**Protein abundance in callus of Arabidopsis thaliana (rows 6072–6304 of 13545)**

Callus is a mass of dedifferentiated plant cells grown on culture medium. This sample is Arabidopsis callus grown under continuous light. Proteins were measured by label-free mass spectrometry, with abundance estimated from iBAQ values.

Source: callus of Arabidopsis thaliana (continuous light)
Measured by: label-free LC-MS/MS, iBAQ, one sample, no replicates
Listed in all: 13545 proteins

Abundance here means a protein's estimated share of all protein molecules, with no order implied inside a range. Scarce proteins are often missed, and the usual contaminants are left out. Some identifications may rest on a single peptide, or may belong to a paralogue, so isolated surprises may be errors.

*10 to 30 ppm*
{"gene": "At4g35500", "name": "non-specific serine/threonine protein kinase"}
{"gene": "FLA15", "name": "Fasciclin-like arabinogalactan protein 15"}
{"gene": "LON2", "name": "Lon protease homolog 2, peroxisomal"}
{"gene": "NEK7", "name": "Serine/threonine-protein kinase Nek7"}
{"gene": "PDLP5", "name": "Plasmodesmata-located protein 5"}

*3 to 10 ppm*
{"symbol": "ABCG35", "description": "ABC transporter G family member 35"}
{"symbol": "ABIL1", "description": "Protein ABIL1"}
{"symbol": "ACT11", "description": "Actin-11"}
{"symbol": "ALIS1", "description": "ALA-interacting subunit 1"}
{"symbol": "APC3", "description": "Calcium-dependent mitochondrial ATP-magnesium/phosphate carrier protein 3"}
{"symbol": "APUM23", "description": "Pumilio homolog 23"}
{"symbol": "ASF1B", "description": "Histone chaperone ASF1B"}
{"symbol": "At1g02890", "description": "AAA+ ATPase domain-containing protein"}
{"symbol": "At1g03350", "description": "BSD domain-containing protein"}
{"symbol": "At1g06010", "description": "Basic leucine zipper/W2 domain protein"}
{"symbol": "At1g07790", "description": "Histone H2B.1"}
{"symbol": "At1g08050", "description": "T6D22.13"}
{"symbol": "At1g08845", "description": "(thale cress) hypothetical protein"}
{"symbol": "At1g12160", "description": "Flavin-containing monooxygenase FMO GS-OX-like 1"}
{"symbol": "At1g12930", "description": "Exportin-1/Importin-beta-like domain-containing protein"}
{"symbol": "At1g16560", "description": "Post-GPI attachment to proteins factor 3"}
{"symbol": "At1g16700", "description": "NADH dehydrogenase [ubiquinone] iron-sulfur protein 8-B, mitochondrial"}
{"symbol": "At1g17330", "description": "HD/PDEase domain-containing protein"}
{"symbol": "At1g21660", "description": "AT1G21660 protein"}
{"symbol": "At1g22180", "description": "CRAL-TRIO domain-containing protein"}
{"symbol": "At1g22910", "description": "RNA-binding (RRM/RBD/RNP motifs) family protein"}
{"symbol": "At1g25530", "description": "Lysine histidine transporter-like 6"}
{"symbol": "AT1G28760", "description": ""}
{"symbol": "AT1G29820", "description": ""}
{"symbol": "At1g30590", "description": "RNA polymerase I specific transcription initiation factor RRN3 protein"}
{"symbol": "AT1G44180", "description": ""}
{"symbol": "At1g48090", "description": "Calcium-dependent lipid-binding family protein"}
{"symbol": "At1g48930", "description": "Endoglucanase 5"}
{"symbol": "AT1G50120", "description": ""}
{"symbol": "At1g53460", "description": "At1g53460/T3F20_21"}
{"symbol": "At1g54610", "description": "Probable serine/threonine-protein kinase At1g54610"}
{"symbol": "At1g61690", "description": "At1g61690"}
{"symbol": "At1g62010", "description": "Mitochondrial transcription termination factor family protein"}
{"symbol": "At1g71780", "description": "WD repeat protein"}
{"symbol": "At1g78520", "description": "Carbohydrate-binding X8 domain superfamily protein"}
{"symbol": "At2g03270", "description": "DNA helicase"}
{"symbol": "AT2G21550", "description": ""}
{"symbol": "At2g25760", "description": "non-specific serine/threonine protein kinase"}
{"symbol": "At2g28480", "description": "(thale cress) hypothetical protein"}
{"symbol": "At2g32850", "description": "non-specific serine/threonine protein kinase"}
{"symbol": "At2g34560", "description": "(thale cress) hypothetical protein"}
{"symbol": "At2g43945", "description": "Cysteine sulfinate desulfinase/cysteine desulfurase and related enzymes"}
{"symbol": "At2g46560", "description": "Uncharacterized protein At2g46560"}
{"symbol": "At2g48020", "description": "Sugar transporter ERD6-like 7"}
{"symbol": "At3g04560", "description": "F7O18.3 protein"}
{"symbol": "At3g06610", "description": "DNA-binding enhancer protein-like protein"}
{"symbol": "At3g08840", "description": "D-alanine-D-alanine ligase family"}
{"symbol": "At3g08860", "description": "Alanine--glyoxylate aminotransferase 2 homolog 3, mitochondrial"}
{"symbol": "At3g08930", "description": "LIMR family protein At3g08930"}
{"symbol": "At3g12030", "description": "Calcium load-activated calcium channel"}
{"symbol": "At3g12950", "description": "Trypsin family protein"}
{"symbol": "At3g13990", "description": "GBF-interacting protein 1 N-terminal domain-containing protein"}
{"symbol": "At3g19895", "description": "PUB 62/63 C-terminal domain-containing protein"}
{"symbol": "At3g20120", "description": "AT3G20120 protein"}
{"symbol": "At3g23310", "description": "non-specific serine/threonine protein kinase"}
{"symbol": "At3g24080", "description": "KRR1 family protein"}
{"symbol": "At3g26430", "description": "GDSL esterase/lipase At3g26430"}
{"symbol": "At3g48800", "description": "(thale cress) hypothetical protein"}
{"symbol": "At3g49000", "description": "DNA-directed RNA polymerase III subunit RPC3"}
{"symbol": "At3g51250", "description": "Senescence/dehydration-associated protein At3g51250"}
{"symbol": "At3g51750", "description": "Uncharacterized protein"}
{"symbol": "At3g55160", "description": "(thale cress) hypothetical protein"}
{"symbol": "At3g60980", "description": "Pentatricopeptide repeat-containing protein At3g60980, mitochondrial"}
{"symbol": "At4g00231", "description": "MEE50"}
{"symbol": "At4g02820", "description": "Pentatricopeptide repeat-containing protein At4g02820, mitochondrial"}
{"symbol": "At4g08230", "description": "Glycine-rich protein"}
{"symbol": "At4g10360", "description": "AT4G10360 protein"}
{"symbol": "AT4G15820", "description": ""}
{"symbol": "At4g15930", "description": "Dynein light chain"}
{"symbol": "AT4G16100", "description": ""}
{"symbol": "At4g16233", "description": "GDSL-like lipase/acylhydrolase superfamily protein"}
{"symbol": "At4g20460", "description": "Probable UDP-arabinose 4-epimerase 3"}
{"symbol": "At4g22000", "description": "(thale cress) hypothetical protein"}
{"symbol": "At4g23470", "description": "PLAC8 family protein"}
{"symbol": "At4g23860", "description": "PHD finger protein-like protein"}
{"symbol": "At4g26450", "description": "Uncharacterized protein At4g26450"}
{"symbol": "At4g31530", "description": "NAD(P)-binding domain-containing protein"}
{"symbol": "At4g32610", "description": "Copper ion binding protein"}
{"symbol": "At4g33480", "description": "At4g33480"}
{"symbol": "At4g37820", "description": "Transmembrane protein"}
{"symbol": "At5g05200", "description": "Uncharacterized aarF domain-containing protein kinase At5g05200, chloroplastic"}
{"symbol": "At5g10070", "description": "18S rRNA aminocarboxypropyltransferase"}
{"symbol": "At5g10290", "description": "Probable LRR receptor-like serine/threonine-protein kinase At5g10290"}
{"symbol": "At5g11700", "description": "Uncharacterized protein At5g11700"}
{"symbol": "At5g12260", "description": "Uncharacterized protein"}
{"symbol": "At5g13200", "description": "GEM-like protein 5"}
{"symbol": "At5g15680", "description": "(thale cress) hypothetical protein"}
{"symbol": "At5g17570", "description": "TatD related DNase"}
{"symbol": "At5g27330", "description": "(thale cress) hypothetical protein"}
{"symbol": "AT5G37480", "description": ""}
{"symbol": "At5g37590", "description": "Tetratricopeptide repeat (TPR)-like superfamily protein"}
{"symbol": "At5g37980", "description": "Enoyl reductase (ER) domain-containing protein"}
{"symbol": "At5g39840", "description": "DExH-box ATP-dependent RNA helicase DExH18, mitochondrial"}
{"symbol": "AT5G43310", "description": ""}
{"symbol": "AT5G43460", "description": ""}
{"symbol": "At5g44450", "description": "Alpha N-terminal protein methyltransferase 1"}
{"symbol": "At5g46030", "description": "Transcription elongation factor 1 homolog"}
{"symbol": "At5g46850", "description": "Phosphatidylinositol-glycan biosynthesis class X-like protein"}
{"symbol": "At5g47430", "description": "E3 ubiquitin ligase PQT3-like"}
{"symbol": "At5g47790", "description": "Protein phosphatase 1 regulatory inhibitor subunit PPP1R8 homolog"}
{"symbol": "At5g52380", "description": "CCHC-type domain-containing protein"}
{"symbol": "At5g53310", "description": "(thale cress) hypothetical protein"}
{"symbol": "At5g53860", "description": "Uncharacterized protein At5g53860"}
{"symbol": "At5g54830", "description": "Cytochrome b561, DM13 and DOMON domain-containing protein At5g54830"}
{"symbol": "At5g55180", "description": "glucan endo-1,3-beta-D-glucosidase"}
{"symbol": "At5g58730", "description": "Inositol 3-kinase"}
{"symbol": "At5g58750", "description": "(thale cress) hypothetical protein"}
{"symbol": "At5g61310", "description": "Probable cytochrome c oxidase subunit 5C-3"}
{"symbol": "At5g66290", "description": "BLOC-1-related complex subunit 5"}
{"symbol": "ATI1", "description": "ATG8-interacting protein 1"}
{"symbol": "ATL33", "description": "RING-H2 finger protein ATL33"}
{"symbol": "BHP", "description": "Serine/threonine-protein kinase 12"}
{"symbol": "BXL4", "description": "Beta-D-xylosidase 4"}
{"symbol": "BZIP30", "description": "bZIP transcription factor 30"}
{"symbol": "CBSDUF6", "description": "DUF21 domain-containing protein At4g33700"}
{"symbol": "CDC48C", "description": "Cell division control protein 48 homolog C"}
{"symbol": "CIPK23", "description": "CBL-interacting serine/threonine-protein kinase 23"}
{"symbol": "CKB3", "description": "Casein kinase II subunit beta-3"}
{"symbol": "COBL2", "description": "COBRA-like protein 2"}
{"symbol": "CPK28", "description": "Calcium-dependent protein kinase 28"}
{"symbol": "CPL4", "description": "RNA polymerase II C-terminal domain phosphatase-like 4"}
{"symbol": "CPN60A2", "description": "Chaperonin 60 subunit alpha 2, chloroplastic"}
{"symbol": "CXE1", "description": "Probable carboxylesterase 1"}
{"symbol": "CYP87A2", "description": ""}
{"symbol": "D6PKL1", "description": "Serine/threonine-protein kinase D6PKL1"}
{"symbol": "DCR", "description": "BAHD acyltransferase DCR"}
{"symbol": "DDR4", "description": "DDT domain-containing protein DDR4"}
{"symbol": "DGK5", "description": "Diacylglycerol kinase 5"}
{"symbol": "DIM1A", "description": "Ribosomal RNA small subunit methyltransferase"}
{"symbol": "DIR5", "description": "Dirigent protein 5"}
{"symbol": "DPB2", "description": "DNA polymerase epsilon subunit B"}
{"symbol": "DRT100", "description": "DNA damage-repair/toleration protein DRT100"}
{"symbol": "EEN", "description": "Protein EIN6 ENHANCER"}
{"symbol": "ELC", "description": "Protein ELC"}
{"symbol": "ELF5", "description": "Protein EARLY FLOWERING 5"}
{"symbol": "EMB2001", "description": "GTP-binding protein At2g22870"}
{"symbol": "EMB2756", "description": ""}
{"symbol": "EXO70B1", "description": "Exocyst complex component EXO70B1"}
{"symbol": "EXPA18", "description": "Expansin-A18"}
{"symbol": "FKBP43", "description": "Peptidyl-prolyl cis-trans isomerase FKBP43"}
{"symbol": "FPP6", "description": "Filament-like plant protein 6"}
{"symbol": "FTSHI2", "description": "Probable inactive ATP-dependent zinc metalloprotease FTSHI 2, chloroplastic"}
{"symbol": "GA2", "description": "Ent-kaur-16-ene synthase, chloroplastic"}
{"symbol": "GET3D", "description": "ATPase GET3D, chloroplastic"}
{"symbol": "GPL1", "description": "GLABROUS1 enhancer-binding protein-like 1"}
{"symbol": "GR1", "description": "Protein gamma response 1"}
{"symbol": "GRP3S", "description": "Glycine-rich protein 3 short isoform"}
{"symbol": "GT11", "description": "Probable xyloglucan galactosyltransferase GT11"}
{"symbol": "GYRBC", "description": "DNA gyrase subunit B, chloroplastic"}
{"symbol": "HDG7", "description": "Homeobox-leucine zipper protein HDG7"}
{"symbol": "HIPP39", "description": "Heavy metal-associated isoprenylated plant protein 39"}
{"symbol": "HIRA", "description": "Protein HIRA"}
{"symbol": "HOP3", "description": "Hsp70-Hsp90 organizing protein 3"}
{"symbol": "ING2", "description": "PHD finger protein ING2"}
{"symbol": "IPI:F1", "description": ""}
{"symbol": "IQD29", "description": "Protein IQ-DOMAIN 29"}
{"symbol": "IRX14", "description": "Beta-1,4-xylosyltransferase IRX14"}
{"symbol": "JAL5", "description": "Jacalin-related lectin 5"}
{"symbol": "JMJ24", "description": "E3 ubiquitin-protein ligase JMJ24"}
{"symbol": "KIN14F", "description": "Kinesin-like protein KIN-14F"}
{"symbol": "KINUA", "description": "Kinesin-like protein KIN-UA"}
{"symbol": "LACS2", "description": "Long chain acyl-CoA synthetase 2"}
{"symbol": "LBO1", "description": "Protein LATERAL BRANCHING OXIDOREDUCTASE 1"}
{"symbol": "LCY1", "description": "Lycopene beta cyclase, chloroplastic"}
{"symbol": "LOG2", "description": "Probable E3 ubiquitin-protein ligase LOG2"}
{"symbol": "LOH1", "description": "Ceramide synthase LOH1"}
{"symbol": "LSH4", "description": "Protein LIGHT-DEPENDENT SHORT HYPOCOTYLS 4"}
{"symbol": "MAK3", "description": "N-alpha-acetyltransferase MAK3"}
{"symbol": "MED13", "description": "Mediator of RNA polymerase II transcription subunit 13"}
{"symbol": "MEX1", "description": "Maltose excess protein 1, chloroplastic"}
{"symbol": "MMS21", "description": "E3 SUMO-protein ligase MMS21"}
{"symbol": "MPK2", "description": "Mitogen-activated protein kinase 2"}
{"symbol": "MSL9", "description": "Mechanosensitive ion channel protein 9"}
{"symbol": "MSRA3", "description": "Peptide methionine sulfoxide reductase A3"}
{"symbol": "MSRA5", "description": "Peptide methionine sulfoxide reductase A5"}
{"symbol": "NAGS1", "description": "Probable amino-acid acetyltransferase NAGS1, chloroplastic"}
{"symbol": "NAT12", "description": "Nucleobase-ascorbate transporter 12"}
{"symbol": "NDX", "description": "Nodulin homeobox"}
{"symbol": "NTMC2T6.1", "description": "C2 domain-containing protein At1g53590"}
{"symbol": "P67", "description": "Pentatricopeptide repeat-containing protein At4g16390, chloroplastic"}
{"symbol": "PAO", "description": "Pheophorbide a oxygenase, chloroplastic"}
{"symbol": "PBL36", "description": "Serine/threonine-protein kinase PBL36"}
{"symbol": "PCFS4", "description": "Polyadenylation and cleavage factor homolog 4"}
{"symbol": "PCO4", "description": "Plant cysteine oxidase 4"}
{"symbol": "PER61", "description": "Probable peroxidase 61"}
{"symbol": "PEX1", "description": "Peroxisomal ATPase PEX1"}
{"symbol": "PI4KA1", "description": "Phosphatidylinositol 4-kinase alpha 1"}
{"symbol": "PIN3", "description": "Auxin efflux carrier component 3"}
{"symbol": "PLDBETA1", "description": "Phospholipase D beta 1"}
{"symbol": "PLP3B", "description": "Thioredoxin domain-containing protein PLP3B"}
{"symbol": "PME61", "description": "Probable pectinesterase/pectinesterase inhibitor 61"}
{"symbol": "PNC2", "description": "Peroxisomal adenine nucleotide carrier 2"}
{"symbol": "PNSB5", "description": "Photosynthetic NDH subunit of subcomplex B 5, chloroplastic"}
{"symbol": "POLD3", "description": ""}
{"symbol": "PP2C67", "description": "Probable protein phosphatase 2C 67"}
{"symbol": "PREP2", "description": "Presequence protease 2, chloroplastic/mitochondrial"}
{"symbol": "PRP40C", "description": "Pre-mRNA-processing protein 40C"}
{"symbol": "PSS1", "description": "CDP-diacylglycerol--serine O-phosphatidyltransferase 1"}
{"symbol": "RAD5A", "description": "DNA repair protein RAD5A"}
{"symbol": "RAF20", "description": "RAF-like serine/threonine-protein kinase 20"}
{"symbol": "REF6", "description": "Lysine-specific demethylase REF6"}
{"symbol": "RLF", "description": "Cytochrome b5 domain-containing protein RLF"}
{"symbol": "RNR2A", "description": "Ribonucleoside-diphosphate reductase small chain A"}
{"symbol": "RPL15", "description": "Large ribosomal subunit protein uL15c"}
{"symbol": "RPL4", "description": "Large ribosomal subunit protein uL4c"}
{"symbol": "RPS9", "description": "Small ribosomal subunit protein uS9c"}
{"symbol": "RRL", "description": "Protein RETARDED ROOT GROWTH-LIKE"}
{"symbol": "SBE3", "description": "1,4-alpha-glucan-branching enzyme 3, chloroplastic/amyloplastic"}
{"symbol": "SBH1", "description": "Sphinganine C4-monooxygenase 1"}
{"symbol": "SCO2", "description": "Protein disulfide-isomerase SCO2"}
{"symbol": "SCPL27", "description": "Serine carboxypeptidase-like 27"}
{"symbol": "SHR", "description": "Protein SHORT-ROOT"}
{"symbol": "SLK1", "description": "Probable transcriptional regulator SLK1"}
{"symbol": "SOG1", "description": "SUPPRESSOR OF GAMMA RESPONSE 1"}
{"symbol": "SRK2B", "description": "Serine/threonine-protein kinase SRK2B"}
{"symbol": "SRP14", "description": "Signal recognition particle 14 kDa protein"}
{"symbol": "TADA", "description": "tRNA(adenine(34)) deaminase, chloroplastic"}
{"symbol": "TAF6", "description": "Transcription initiation factor TFIID subunit 6"}
{"symbol": "TFCD", "description": "Tubulin-folding cofactor D"}
{"symbol": "TGA2", "description": "Transcription factor TGA2"}
{"symbol": "TON2", "description": "Probable serine/threonine-protein phosphatase 2A regulatory subunit B'' subunit TON2"}
{"symbol": "TTN9", "description": ""}
{"symbol": "UCH1", "description": "Ubiquitin carboxyl-terminal hydrolase"}
{"symbol": "VAL1", "description": "B3 domain-containing transcription repressor VAL1"}
{"symbol": "VIPP1", "description": "Membrane-associated protein VIPP1, chloroplastic"}
{"symbol": "VPS35B", "description": "Vacuolar protein sorting-associated protein 35B"}
{"symbol": "WRKY18", "description": "WRKY transcription factor 18"}
{"symbol": "WRKY20", "description": "Probable WRKY transcription factor 20"}